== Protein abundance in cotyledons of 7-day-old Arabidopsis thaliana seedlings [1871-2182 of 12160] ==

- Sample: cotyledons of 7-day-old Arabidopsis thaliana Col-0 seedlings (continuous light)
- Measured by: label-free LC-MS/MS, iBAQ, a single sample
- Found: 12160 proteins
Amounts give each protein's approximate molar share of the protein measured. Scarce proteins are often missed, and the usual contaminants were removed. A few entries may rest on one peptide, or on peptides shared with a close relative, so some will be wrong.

1871. QCR9 – Cytochrome b-c1 complex subunit 9, mitochondrial [Q9LXJ2] — 62 ppm
1872. PDF2.2 – Defensin-like protein 2 [Q39182] — 62 ppm
1873. CYP97C1 – Carotene epsilon-monooxygenase, chloroplastic [Q6TBX7] — 62 ppm
1874. APXS – L-ascorbate peroxidase S, chloroplastic/mitochondrial [Q42592] — 62 ppm
1875. RIBA1 – Bifunctional riboflavin biosynthesis protein RIBA 1, chloroplastic [P47924] — 62 ppm
1876. AT3G07720 — 62 ppm
1877. At1g65270 – ER membrane protein complex subunit 10 [AT1G65270] — 62 ppm
1878. SCPL46 – Serine carboxypeptidase-like 46 [Q8VY01] — 62 ppm
1879. ALB3 – Inner membrane protein ALBINO3, chloroplastic [Q8LBP4] — 62 ppm
1880. ARP2 – Large ribosomal subunit protein uL3y [P22738] — 62 ppm
1881. TSBtype2 [AT5G38530] — 62 ppm
1882. At4g24780 – Probable pectate lyase 18 [Q9C5M8] — 61 ppm
1883. PPDK – Pyruvate, phosphate dikinase 1, chloroplastic [O23404] — 61 ppm
1884. At2g24420 – AT2G24420 protein [AT2G24420] — 61 ppm
1885. At3g05150 – Sugar transporter ERD6-like 8 [Q0WQ63] — 61 ppm
1886. FKBP17-1 – Peptidyl-prolyl cis-trans isomerase FKBP17-1, chloroplastic [O81864] — 61 ppm
1887. HOP1 – Hsp70-Hsp90 organizing protein 1 [Q9LNB6] — 61 ppm
1888. At3g04600 – Tryptophan--tRNA ligase, cytoplasmic [Q9SR15] — 61 ppm
1889. At5g66470 – GTPase ERA-like, chloroplastic [Q8VZ74] — 61 ppm
1890. AT5G43960 — 61 ppm
1891. PGD1 – 6-phosphogluconate dehydrogenase, decarboxylating 1, chloroplastic [Q9SH69] — 61 ppm
1892. At4g24090 – Uncharacterized protein AT4g24090 [AT4G24090] — 61 ppm
1893. TYRAAT2 – Arogenate dehydrogenase 2, chloroplastic [Q9LMR3] — 61 ppm
1894. CYP19-4 – Peptidyl-prolyl cis-trans isomerase CYP19-4 [Q8LDP4] — 61 ppm
1895. RPL7AA – Large ribosomal subunit protein eL8z [P49692] — 61 ppm
1896. VLN3 – Villin-3 [O81645] — 61 ppm
1897. AHA11 – ATPase 11, plasma membrane-type [Q9LV11] — 61 ppm
1898. NUCL2 – Nucleolin 2 [Q1PEP5] — 61 ppm
1899. UCRQ-2 – Cytochrome b-c1 complex subunit 8-2, mitochondrial [Q9FLB7] — 61 ppm
1900. At5g27560 – DUF1995 domain protein, putative (DUF1995) [AT5G27560] — 61 ppm
1901. ERDJ3B – DnaJ protein ERDJ3B [Q9LZK5] — 61 ppm
1902. OVA4 – Tryptophan--tRNA ligase, chloroplastic/mitochondrial [Q8RXE9] — 60 ppm
1903. SG1 – protein SLOW GREEN 1, chloroplastic [Q9LS48] — 60 ppm
1904. CER26 – Protein ECERIFERUM 26 [Q9SVM9] — 60 ppm
1905. WHY1 – Single-stranded DNA-binding protein WHY1, chloroplastic [Q9M9S3] — 60 ppm
1906. VHA-F – V-type proton ATPase subunit F [Q9ZQX4] — 60 ppm
1907. CSP1 – Cold shock protein 1 [O65639] — 60 ppm
1908. OTU2 – OVARIAN TUMOR DOMAIN-containing deubiquitinating enzyme 2 [Q9LPT6] — 60 ppm
1909. AAO2 – Indole-3-acetaldehyde oxidase [Q7G192] — 60 ppm
1910. At4g01883 – Coenzyme Q-binding protein COQ10 START domain-containing protein [AT4G01883] — 60 ppm
1911. At1g23130 – At1g23130/T26J12_10 [AT1G23130] — 60 ppm
1912. CXE7 – Probable carboxylesterase 7 [Q9ZQ91] — 60 ppm
1913. APR3 – 5'-adenylylsulfate reductase 3, chloroplastic [P92980] — 60 ppm
1914. At5g17670 – GPI inositol-deacylase [AT5G17670] — 60 ppm
1915. KEA2 – K(+) efflux antiporter 2, chloroplastic [O65272] — 60 ppm
1916. CLPR2 – ATP-dependent Clp protease proteolytic subunit-related protein 2, chloroplastic [Q9XJ36] — 60 ppm
1917. MBP1 – Myrosinase-binding protein 1 [Q9SAV0] — 60 ppm
1918. GLDH – L-galactono-1,4-lactone dehydrogenase, mitochondrial [Q9SU56] — 60 ppm
1919. COX5B-1 – Cytochrome c oxidase subunit 5b-1, mitochondrial [Q9LW15] — 60 ppm
1920. At3g46630 – Uncharacterized protein [AT3G46630] — 59 ppm
1921. PAP10 – Purple acid phosphatase 10 [Q9SIV9] — 59 ppm
1922. NADP-ME1 – NADP-dependent malic enzyme 1 [O82191] — 59 ppm
1923. MIRO1 – Mitochondrial Rho GTPase 1 [Q8RXF8] — 59 ppm
1924. LTA3 – Dihydrolipoyllysine-residue acetyltransferase component 1 of pyruvate dehydrogenase complex, mitochondrial [Q0WQF7] — 59 ppm
1925. LACS8 – Long chain acyl-CoA synthetase 8 [Q9SJD4] — 59 ppm
1926. At3g47560 – Alpha/beta-Hydrolases superfamily protein [AT3G47560] — 59 ppm
1927. NDC1 – Alternative NAD(P)H-ubiquinone oxidoreductase C1, chloroplastic/mitochondrial [Q8GXR9] — 59 ppm
1928. At3g20680 – (thale cress) hypothetical protein [AT3G20680] — 59 ppm
1929. MIC60 – MICOS complex subunit MIC60, mitochondrial [Q9ASV5] — 59 ppm
1930. At2g20490 – H/ACA ribonucleoprotein complex subunit 3-like protein [Q93XX8] — 59 ppm
1931. FKBP16-1 – Peptidyl-prolyl cis-trans isomerase FKBP16-1, chloroplastic [Q944B0] — 59 ppm
1932. PYD1 – Dihydropyrimidine dehydrogenase (NADP(+)), chloroplastic [Q9LVI9] — 59 ppm
1933. At1g04350 – 1-aminocyclopropane-1-carboxylate oxidase homolog 6 [P93824] — 58 ppm
1934. RTNLB3 – Reticulon-like protein B3 [Q9SH59] — 58 ppm
1935. PMI1 – Protein PLASTID MOVEMENT IMPAIRED 1 [Q9C8E6] — 58 ppm
1936. PTC52 – Protochlorophyllide-dependent translocon component 52, chloroplastic [Q8W496] — 58 ppm
1937. TAT – Tyrosine aminotransferase [Q9LVY1] — 58 ppm
1938. TIC214 – Protein TIC 214 [P56785] — 58 ppm
1939. PSRP5 – Large ribosomal subunit protein cL37 [Q9LER7] — 58 ppm
1940. At4g37550 – Acetamidase/Formamidase family protein [AT4G37550] — 58 ppm
1941. NUDT3 – Nudix hydrolase 3 [Q8L831] — 58 ppm
1942. RPS19C – Small ribosomal subunit protein eS19x [Q9FNP8] — 58 ppm
1943. RSZ21 – Serine/arginine-rich splicing factor RSZ21 [O81127] — 58 ppm
1944. DBP – Remorin [O80837] — 58 ppm
1945. At4g17830 – Acetylornithine deacetylase [Q9C5C4] — 58 ppm
1946. STR2 – Thiosulfate/3-mercaptopyruvate sulfurtransferase 2 [Q24JL3] — 58 ppm
1947. AT5G59613 — 58 ppm
1948. LYM1 – LysM domain-containing GPI-anchored protein 1 [Q93ZH0] — 58 ppm
1949. HOZ – Non-canonical heme oxygenase HOZ, chloroplastic [Q8LDU1] — 58 ppm
1950. FLU – Protein FLUORESCENT IN BLUE LIGHT, chloroplastic [Q940U6] — 58 ppm
1951. DSK2B – Ubiquitin domain-containing protein DSK2b [Q9SII8] — 58 ppm
1952. LUT2 – Lycopene epsilon cyclase, chloroplastic [Q38932] — 58 ppm
1953. HXK2 – Hexokinase-2 [P93834] — 58 ppm
1954. At1g02150 – Pentatricopeptide repeat-containing protein At1g02150 [Q8LPS6] — 57 ppm
1955. RTNLB1 – Reticulon-like protein B1 [Q9SUR3] — 57 ppm
1956. EDS1 – Protein EDS1 [Q9SU72] — 57 ppm
1957. AT2G18740 — 57 ppm
1958. EIF2B – Eukaryotic translation initiation factor 2 subunit beta [Q41969] — 57 ppm
1959. RSZ22 – Serine/arginine-rich splicing factor RSZ22 [O81126] — 57 ppm
1960. TIC32 – Short-chain dehydrogenase TIC 32, chloroplastic [A2RVM0] — 57 ppm
1961. CYP84A1 – Cytochrome P450 84A1 [Q42600] — 57 ppm
1962. KDSB – 3-deoxy-manno-octulosonate cytidylyltransferase, mitochondrial [Q9C920] — 57 ppm
1963. At1g29700 – (thale cress) hypothetical protein [AT1G29700] — 57 ppm
1964. AK2 – Aspartokinase 2, chloroplastic [O23653] — 57 ppm
1965. SPP3B – Probable sucrose-phosphatase 3b [Q93XN8] — 57 ppm
1966. RABA1E – Ras-related protein RABA1e [O49513] — 57 ppm
1967. QCR7-1 – Cytochrome b-c1 complex subunit 7-1, mitochondrial [Q9SUU5] — 57 ppm
1968. At3g62360 – Uncharacterized protein At3g62360 [AT3G62360] — 57 ppm
1969. At3g50270 – HXXXD-type acyl-transferase family protein [AT3G50270] — 57 ppm
1970. GYRA – DNA gyrase subunit A, chloroplastic/mitochondrial [Q9CAF6] — 57 ppm
1971. CESA1 – Cellulose synthase A catalytic subunit 1 [UDP-forming] [O48946] — 57 ppm
1972. LTD – Protein LHCP TRANSLOCATION DEFECT [Q8VY88] — 56 ppm
1973. At5g08100 – Isoaspartyl peptidase/L-asparaginase 1 [P50287] — 56 ppm
1974. AT4G38810 — 56 ppm
1975. SYCO – Cysteine--tRNA ligase, chloroplastic/mitochondrial [F4IPY2] — 56 ppm
1976. At4g29590 – S-adenosyl-L-methionine-dependent methyltransferases superfamily protein [AT4G29590] — 56 ppm
1977. AT4G10060 — 56 ppm
1978. At3g07670 – Rubisco methyltransferase family protein [AT3G07670] — 56 ppm
1979. FZL – Probable transmembrane GTPase FZO-like, chloroplastic [Q1KPV0] — 56 ppm
1980. LCY1 – Lycopene beta cyclase, chloroplastic [Q38933] — 56 ppm
1981. XTH24 – Xyloglucan endotransglucosylase/hydrolase protein 24 [P24806] — 56 ppm
1982. CSE – Caffeoylshikimate esterase [Q9C942] — 56 ppm
1983. At3g32930 – 6,7-dimethyl-8-ribityllumazine synthase [AT3G32930] — 56 ppm
1984. FHY1 – Flavin mononucleotide hydrolase 1, chloroplatic [Q84VZ1] — 56 ppm
1985. SEC13B – Protein transport protein SEC13 homolog B [O64740] — 56 ppm
1986. FKBP18 – Peptidyl-prolyl cis-trans isomerase FKBP18, chloroplastic [Q9LM71] — 56 ppm
1987. PUR7 – Phosphoribosylaminoimidazole-succinocarboxamide synthase, chloroplastic [P38025] — 56 ppm
1988. CRRSP38 – Cysteine-rich repeat secretory protein 38 [Q9LRJ9] — 56 ppm
1989. PSL5 – Probable glucan 1,3-alpha-glucosidase [Q9FN05] — 56 ppm
1990. RPL18AC – Large ribosomal subunit protein eL20x [Q9LUD4] — 56 ppm
1991. SHM2 – Serine hydroxymethyltransferase 2, mitochondrial [Q94C74] — 56 ppm
1992. At4g36195 – Prolyl carboxypeptidase like protein [AT4G36195] — 56 ppm
1993. PNSB4 – Photosynthetic NDH subunit of subcomplex B 4, chloroplastic [Q8RXS1] — 56 ppm
1994. SCPL26 – Serine carboxypeptidase-like 26 [Q9ZQQ0] — 55 ppm
1995. At1g50380 – Prolyl endopeptidase [AT1G50380] — 55 ppm
1996. ENO3 – Cytosolic enolase 3 [Q9ZW34] — 55 ppm
1997. STR4A – Rhodanese-like domain-containing protein 4A, chloroplastic [Q56XR7] — 55 ppm
1998. NTR1 – Thioredoxin reductase 1, mitochondrial [Q39243] — 55 ppm
1999. At4g02340 – soluble epoxide hydrolase [AT4G02340] — 55 ppm
2000. At1g33600 – Leucine-rich repeat (LRR) family protein [AT1G33600] — 55 ppm
2001. PRF5 – Profilin-5 [Q38905] — 55 ppm
2002. EIF(ISO)4E – Eukaryotic translation initiation factor isoform 4E [O04663] — 55 ppm
2003. MPK3 – Mitogen-activated protein kinase 3 [Q39023] — 55 ppm
2004. SECE1 – Preprotein translocase subunit SECE1 [O23342] — 55 ppm
2005. AGAL1 – Alpha-galactosidase 1 [Q9FT97] — 55 ppm
2006. PGRL1B – PGR5-like protein 1B, chloroplastic [Q8GYC7] — 55 ppm
2007. At1g21680 – DPP6 N-terminal domain-like protein [AT1G21680] — 55 ppm
2008. MAP2B – Methionine aminopeptidase 2B [Q56Y85] — 55 ppm
2009. At4g39150 – AT4g39150/T22F8_50 [AT4G39150] — 55 ppm
2010. PAPP5 – Serine/threonine-protein phosphatase 5 [Q84XU2] — 54 ppm
2011. ERD15 – Protein EARLY RESPONSIVE TO DEHYDRATION 15 [Q39096] — 54 ppm
2012. U2AF35A – Splicing factor U2af small subunit A [Q9S709] — 54 ppm
2013. UROS – Uroporphyrinogen-III synthase, chloroplastic [O48721] — 54 ppm
2014. JMJ30 – Lysine-specific demethylase JMJ30 [Q8RWR1] — 54 ppm
2015. RE – Protein RETICULATA, chloroplastic [B9DFK5] — 54 ppm
2016. CSD2 – Superoxide dismutase [Cu-Zn] 2, chloroplastic [O78310] — 54 ppm
2017. BCCP2 – Biotin carboxyl carrier protein of acetyl-CoA carboxylase 2, chloroplastic [Q9LLC1] — 54 ppm
2018. RCE1 – NEDD8-conjugating enzyme Ubc12 [Q9SDY5] — 54 ppm
2019. rps12-A – Small ribosomal subunit protein uS12cz/uS12cy [P62126] — 54 ppm
2020. At2g37500 – Arginine biosynthesis bifunctional protein ArgJ, chloroplastic [Q9ZUR7] — 54 ppm
2021. ENODL14 – Early nodulin-like protein 14 [Q9SK27] — 54 ppm
2022. At1g04290 – (thale cress) hypothetical protein [AT1G04290] — 54 ppm
2023. MAGO – Protein mago nashi homolog [O23676] — 54 ppm
2024. At1g21670 – (thale cress) hypothetical protein [AT1G21670] — 54 ppm
2025. OVA9 – Glutamine--tRNA ligase, cytoplasmic [Q8W4F3] — 54 ppm
2026. At5g05200 – Uncharacterized aarF domain-containing protein kinase At5g05200, chloroplastic [Q9ASX5] — 53 ppm
2027. GLN1-1 – Glutamine synthetase cytosolic isozyme 1-1 [Q56WN1] — 53 ppm
2028. AT1G20220 — 53 ppm
2029. GNAT8 – GCN5-related N-acetyltransferase 8 [Q9ZV06] — 53 ppm
2030. LECRK55 – L-type lectin-domain containing receptor kinase V.5 [Q96285] — 53 ppm
2031. FBA4 – Fructose-bisphosphate aldolase 4, cytosolic [F4KGQ0] — 53 ppm
2032. UBP12 – Ubiquitin C-terminal hydrolase 12 [Q9FPT1] — 53 ppm
2033. At1g22410 – Phospho-2-dehydro-3-deoxyheptonate aldolase [AT1G22410] — 53 ppm
2034. At3g62110 – AT3g62110 [AT3G62110] — 53 ppm
2035. NOP5-2 – Probable nucleolar protein 5-2 [Q9MAB3] — 53 ppm
2036. UGLYAH – (S)-ureidoglycine aminohydrolase [Q8GXV5] — 53 ppm
2037. RPL9D – Large ribosomal subunit protein uL6x [Q9SZX9] — 53 ppm
2038. RPL24A – Large ribosomal subunit protein eL24z [Q42347] — 53 ppm
2039. At5g11560 – ER membrane protein complex subunit 1 [AT5G11560] — 53 ppm
2040. At1g15270 – Uncharacterized protein At1g15270 [AT1G15270] — 53 ppm
2041. G6PD1 – Glucose-6-phosphate 1-dehydrogenase 1, chloroplastic [Q43727] — 53 ppm
2042. At5g19240 – Uncharacterized GPI-anchored protein At5g19240 [Q84VZ5] — 53 ppm
2043. VAMP713 – Vesicle-associated membrane protein 713 [Q9LFP1] — 53 ppm
2044. At2g24860 – At2g24860/F27C12.22 [AT2G24860] — 53 ppm
2045. CBSX1 – CBS domain-containing protein CBSX1, chloroplastic [O23193] — 53 ppm
2046. At4g39280 – Phenylalanine--tRNA ligase alpha subunit, cytoplasmic [Q9T034] — 52 ppm
2047. PME34 – Probable pectinesterase/pectinesterase inhibitor 34 [Q9M3B0] — 52 ppm
2048. PFK1 – ATP-dependent 6-phosphofructokinase 1 [Q9M0F9] — 52 ppm
2049. At3g46100 – Histidine--tRNA ligase, chloroplastic/mitochondrial [O82413] — 52 ppm
2050. PEX14 – Peroxisomal membrane protein PEX14 [Q9FXT6] — 52 ppm
2051. RPS15AD – Small ribosomal subunit protein uS8x [Q9LX88] — 52 ppm
2052. QS – Quinolinate synthase, chloroplastic [Q9FGS4] — 52 ppm
2053. GET3A – ATPase GET3A [Q949M9] — 52 ppm
2054. CYCLASE3 – Cyclase-like protein 3 [Q94LA9] — 52 ppm
2055. RFS6 – Probable galactinol--sucrose galactosyltransferase 6 [Q8RX87] — 52 ppm
2056. AHASS2 – Acetolactate synthase small subunit 2, chloroplastic [Q9FFF4] — 52 ppm
2057. PME44 – Probable pectinesterase/pectinesterase inhibitor 44 [Q9SMY7] — 52 ppm
2058. MSBP1 – Membrane steroid-binding protein 1 [Q9XFM6] — 52 ppm
2059. Mge2 – GrpE protein homolog 2, mitochondrial [Q8LB47] — 52 ppm
2060. PRA1B1 – PRA1 family protein B1 [Q9LYN0] — 52 ppm
2061. At3g14220 – GDSL esterase/lipase At3g14220 [Q9LJP2] — 52 ppm
2062. At4g29680 – Alkaline-phosphatase-like family protein [AT4G29680] — 52 ppm
2063. At4g05540 – P-loop containing nucleoside triphosphate hydrolases superfamily protein [AT4G05540] — 51 ppm
2064. AGAL3 – Alpha-galactosidase 3 [Q8VXZ7] — 51 ppm
2065. LESV – Protein LIKE EARLY STARVATION, chloroplastic [Q5EAH9] — 51 ppm
2066. PGL3 – 6-phosphogluconolactonase 3, chloroplastic [Q84WW2] — 51 ppm
2067. P4H4 – Probable prolyl 4-hydroxylase 4 [Q8LAN3] — 51 ppm
2068. PCK1 – Phosphoenolpyruvate carboxykinase (ATP) 1 [Q9T074] — 51 ppm
2069. DDI1 – Protein DNA-DAMAGE INDUCIBLE 1 [Q1EBV4] — 51 ppm
2070. FDH – 3-ketoacyl-CoA synthase 10 [Q570B4] — 51 ppm
2071. At3g53970 – Probable proteasome inhibitor [Q9M330] — 51 ppm
2072. PAO – Pheophorbide a oxygenase, chloroplastic [Q9FYC2] — 51 ppm
2073. FAX1 – Protein FATTY ACID EXPORT 1, chloroplastic [Q93V66] — 51 ppm
2074. At5g59250 – D-xylose-proton symporter-like 3, chloroplastic [Q0WWW9] — 51 ppm
2075. PPC4-2 – Probable protein phosphatase 2C 21 [O81716] — 51 ppm
2076. At2g35010 – Thioredoxin O1, mitochondrial [O64764] — 51 ppm
2077. DHDPS2 – 4-hydroxy-tetrahydrodipicolinate synthase 2, chloroplastic [Q9FVC8] — 51 ppm
2078. RTNLB2 – Reticulon-like protein B2 [Q9SUT9] — 51 ppm
2079. SKD1 – Protein SUPPRESSOR OF K(+) TRANSPORT GROWTH DEFECT 1 [Q9ZNT0] — 51 ppm
2080. At4g30310 – FGGY carbohydrate kinase domain-containing protein [AT4G30310] — 51 ppm
2081. RANBP1B – Ran-binding protein 1 homolog b [Q8RWG8] — 51 ppm
2082. At1g27090 – (thale cress) hypothetical protein [AT1G27090] — 51 ppm
2083. NOL – Chlorophyll(ide) b reductase NOL, chloroplastic [Q8LEU3] — 51 ppm
2084. MLP31 – MLP-like protein 31 [Q941R6] — 51 ppm
2085. At3g10530 – BING4 C-terminal domain-containing protein [AT3G10530] — 50 ppm
2086. RPL35AB – Large ribosomal subunit protein eL33z [Q9FZH0] — 50 ppm
2087. LPA2 – Protein LPA2 [F4KDA6] — 50 ppm
2088. TIP3-1 – Aquaporin TIP3-1 [P26587] — 50 ppm
2089. PAP9 – Probable plastid-lipid-associated protein 9, chloroplastic [Q9M2P7] — 50 ppm
2090. At5g61510 – Probable quinone oxidoreductase [AT5G61510] — 50 ppm
2091. CLH1 – Chlorophyllase-1 [O22527] — 50 ppm
2092. RPT4B – 26S proteasome regulatory subunit S10B homolog B [Q9MAK9] — 50 ppm
2093. At4g36750 – Probable NAD(P)H dehydrogenase (quinone) FQR1-like 2 [O23207] — 50 ppm
2094. At5g11810 – Uncharacterized protein [AT5G11810] — 50 ppm
2095. PGR5 – Protein PROTON GRADIENT REGULATION 5, chloroplastic [Q9SL05] — 50 ppm
2096. SCPL35 – Serine carboxypeptidase-like 35 [Q9LEY1] — 50 ppm
2097. CSD3 – Superoxide dismutase [Cu-Zn] 3 [Q9FK60] — 50 ppm
2098. FTSH11 – ATP-dependent zinc metalloprotease FTSH 11, chloroplastic/mitochondrial [Q9FGM0] — 50 ppm
2099. At1g71950 – Inhibitor I9 domain-containing protein [AT1G71950] — 50 ppm
2100. RHD3 – Protein ROOT HAIR DEFECTIVE 3 [P93042] — 50 ppm
2101. AT5G36210 — 50 ppm
2102. RGP4 – Probable UDP-arabinopyranose mutase 4 [Q9LUE6] — 50 ppm
2103. ABCF4 – ABC transporter F family member 4 [Q9M1H3] — 50 ppm
2104. CKA4 – Casein kinase II subunit alpha-4, chloroplastic [O64816] — 50 ppm
2105. AAP3 – Amino acid permease 3 [Q39134] — 49 ppm
2106. MRF3 – MA3 DOMAIN-CONTAINING TRANSLATION REGULATORY FACTOR 3 [Q8W4Q4] — 49 ppm
2107. At5g16450 – Putative 4-hydroxy-4-methyl-2-oxoglutarate aldolase 2 [Q9FFE0] — 49 ppm
2108. PSRP6 – Large ribosomal subunit protein cL38 [Q9FKP0] — 49 ppm
2109. CHUP1 – Protein CHUP1, chloroplastic [Q9LI74] — 49 ppm
2110. RZ1A – Glycine-rich RNA-binding protein RZ1A [Q9LIN3] — 49 ppm
2111. CYP71B28 – Cytochrome P450 71B28 [Q9SAE3] — 49 ppm
2112. At1g76810 – Translation initiation factor IF-2 like protein [AT1G76810] — 49 ppm
2113. HEMA2 – Glutamyl-tRNA reductase 2, chloroplastic [P49294] — 49 ppm
2114. At1g43190 – Polypyrimidine tract-binding protein homolog 3 [Q6ICX4] — 49 ppm
2115. MTN1 – 5'-methylthioadenosine nucleosidase [Q9T0I8] — 49 ppm
2116. CTPA2 – Carboxyl-terminal-processing peptidase 2, chloroplastic [O23614] — 49 ppm
2117. PMK – Phosphomevalonate kinase, peroxisomal [Q9C6T1] — 49 ppm
2118. UGT78D2 – Flavonol 3-O-glucosyltransferase [Q9LFJ8] — 49 ppm
2119. QPT – Nicotinate-nucleotide pyrophosphorylase [carboxylating], chloroplastic [Q9ZU32] — 49 ppm
2120. PEX11E – Peroxisomal membrane protein 11E [Q84JW1] — 49 ppm
2121. CYP72A11 – Cytochrome P450 72A11 [Q9LUC9] — 49 ppm
2122. BASS2 – Sodium/pyruvate cotransporter BASS2, chloroplastic [Q1EBV7] — 49 ppm
2123. EIF4B3 – Eukaryotic translation initiation factor 4B3 [Q9SZP8] — 49 ppm
2124. AT2G32090 — 49 ppm
2125. KAT1 – 3-ketoacyl-CoA thiolase 1, peroxisomal [Q8LF48] — 48 ppm
2126. TRX2 – Thioredoxin H2 [Q38879] — 48 ppm
2127. At4g18030 – Probable methyltransferase PMT14 [Q94EJ6] — 48 ppm
2128. NFYC1 – Nuclear transcription factor Y subunit C-1 [Q9SMP0] — 48 ppm
2129. RACK1B – Small ribosomal subunit protein RACK1y [Q9C4Z6] — 48 ppm
2130. PLR1 – Pyridoxal reductase, chloroplastic [Q56Y42] — 48 ppm
2131. S-ACP-DES1 – Stearoyl-[acyl-carrier-protein] 9-desaturase 1, chloroplastic [Q9LF04] — 48 ppm
2132. ASD1 – Alpha-L-arabinofuranosidase 1 [Q9SG80] — 48 ppm
2133. SEC24A – Protein transport protein SEC24 A [Q9SFU0] — 48 ppm
2134. GER1 – GDP-L-fucose synthase 1 [O49213] — 48 ppm
2135. At2g34250 – AT2G34250 protein [AT2G34250] — 48 ppm
2136. AT1G03220 — 48 ppm
2137. ALY1 – THO complex subunit 4A [Q8L773] — 48 ppm
2138. BAG7 – BAG family molecular chaperone regulator 7 [Q9LVA0] — 48 ppm
2139. TRN1 – Transportin-1 [Q8H0U4] — 48 ppm
2140. At2g46100 – (thale cress) hypothetical protein [AT2G46100] — 48 ppm
2141. SAR1B – Small COPII coat GTPase SAR1B [Q01474] — 48 ppm
2142. RABF1 – Ras-related protein RABF1 [Q9CB01] — 48 ppm
2143. At3g03980 – NADPH-dependent aldehyde reductase-like protein, chloroplastic [Q9SQR4] — 48 ppm
2144. At1g68300 – (thale cress) hypothetical protein [AT1G68300] — 48 ppm
2145. At2g47970 – NPL4-like protein 2 [O82264] — 48 ppm
2146. CYP98A3 – Cytochrome P450 98A3 [O22203] — 48 ppm
2147. EIF(ISO)4G1 – Eukaryotic translation initiation factor isoform 4G-1 [Q93ZT6] — 48 ppm
2148. At3g18860 – Transducin family protein / WD-40 repeat family protein [AT3G18860] — 48 ppm
2149. At2g33845 – Expressed protein [AT2G33845] — 48 ppm
2150. At1g31160 – HINT 2 [AT1G31160] — 47 ppm
2151. PU1 – Pullulanase 1, chloroplastic [Q8GTR4] — 47 ppm
2152. AT5G54760 — 47 ppm
2153. RPT2 – Root phototropism protein 2 [Q682S0] — 47 ppm
2154. RGP1 – UDP-arabinopyranose mutase 1 [Q9SRT9] — 47 ppm
2155. ISCA – Iron-sulfur assembly protein IscA, chloroplastic [Q9XIK3] — 47 ppm
2156. At5g15320 – ATP synthase E chain [AT5G15320] — 47 ppm
2157. HTH – Protein HOTHEAD [Q9S746] — 47 ppm
2158. rpoC1 – DNA-directed RNA polymerase subunit beta' [P56763] — 47 ppm
2159. OEP37 – Outer envelope pore protein 37, chloroplastic [O80565] — 47 ppm
2160. GDPDL4 – Glycerophosphodiester phosphodiesterase GDPDL4 [Q9FJ62] — 47 ppm
2161. MVP1 – Inactive GDSL esterase/lipase-like protein 25 [Q7XA74] — 47 ppm
2162. RGP5 – Probable UDP-arabinopyranose mutase 5 [Q9FFD2] — 47 ppm
2163. HAT – Zinc finger BED domain-containing protein DAYSLEEPER [Q9M2N5] — 47 ppm
2164. PRF3 – Profilin-3 [Q9FE63] — 47 ppm
2165. At1g64680 – At1g64680 [AT1G64680] — 47 ppm
2166. DABB1 – Stress-response A/B barrel domain-containing protein DABB1 [Q9SYD8] — 47 ppm
2167. At5g20140 – (thale cress) hypothetical protein [AT5G20140] — 47 ppm
2168. BXL7 – Probable beta-D-xylosidase 7 [Q9SGZ5] — 47 ppm
2169. At5g52190 – At5g52190 [AT5G52190] — 46 ppm
2170. SCPL25 – Serine carboxypeptidase-like 25 [Q8L9Y0] — 46 ppm
2171. At3g60450 – Phosphoglycerate mutase family protein [AT3G60450] — 46 ppm
2172. TOC34 – Translocase of chloroplast 34, chloroplastic [Q38906] — 46 ppm
2173. At3g07460 – Transmembrane protein [AT3G07460] — 46 ppm
2174. PHB6 – Prohibitin-6, mitochondrial [Q9SIL6] — 46 ppm
2175. FIP1 – GEM-like protein 1 [Q9SE96] — 46 ppm
2176. RPN7 – 26S proteasome non-ATPase regulatory subunit 6 homolog [Q93Y35] — 46 ppm
2177. WLIM1 – LIM domain-containing protein WLIM1 [Q94JX5] — 46 ppm
2178. AT4G16060 — 46 ppm
2179. CLPP2 – ATP-dependent Clp protease proteolytic subunit 2, mitochondrial [Q9FN42] — 46 ppm
2180. CRT3 – Calreticulin-3 [O04153] — 46 ppm
2181. At2g45640 – Histone deacetylase complex subunit SAP18 [O64644] — 46 ppm
2182. RNP1 – Heterogeneous nuclear ribonucleoprotein 1 [Q8W034] — 46 ppm